PA 18:0_20:3

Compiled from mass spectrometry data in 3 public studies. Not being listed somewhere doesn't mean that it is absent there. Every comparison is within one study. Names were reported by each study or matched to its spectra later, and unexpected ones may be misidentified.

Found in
• HEC-1-B cells (Homo sapiens) [1 study]
• 786-O xenograft tumor (Homo sapiens with Mus musculus) [1 study]
• PANC-1 cells (Homo sapiens) [1 study]
• SW1990 cells (Homo sapiens) [1 study]